== PE P-18:1_20:5 ==

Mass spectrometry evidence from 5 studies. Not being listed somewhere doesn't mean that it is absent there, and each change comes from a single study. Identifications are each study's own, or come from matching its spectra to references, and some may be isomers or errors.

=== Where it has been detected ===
- coelomic fluid (Azumapecten farreri) | 1 study
- blood plasma (Homo sapiens) | 1 study
- lung (Homo sapiens) | 1 study
- blood serum (Rattus norvegicus) | 1 study
- blubber (Tursiops truncatus) | 1 study